Asn-Ser

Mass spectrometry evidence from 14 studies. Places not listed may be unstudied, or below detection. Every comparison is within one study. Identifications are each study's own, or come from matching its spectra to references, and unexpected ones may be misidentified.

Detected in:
- liver (Mus musculus)	2 studies
- cecal contents (Gallus gallus)	1 study
- liver (Gallus gallus)	1 study
- diabetic foot ulcer (Homo sapiens with Staphylococcus aureus)	1 study
- seminal plasma (Homo sapiens)	1 study
- feces (Homo sapiens)	1 study
- feces (Mus musculus)	1 study
- intestinal contents (Mus musculus)	1 study
- intestinal contents (Mus musculus with Escherichia coli)	1 study
- colon contents (Mus musculus)	1 study
- colon (Rattus norvegicus)	1 study
- cultured cells (Saccharomyces cerevisiae)	1 study

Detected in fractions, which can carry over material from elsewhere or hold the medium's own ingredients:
- cultured cells, culture medium (Enterococcus faecium)	1 study
- cultured cells, culture medium (Lacticaseibacillus rhamnosus)	1 study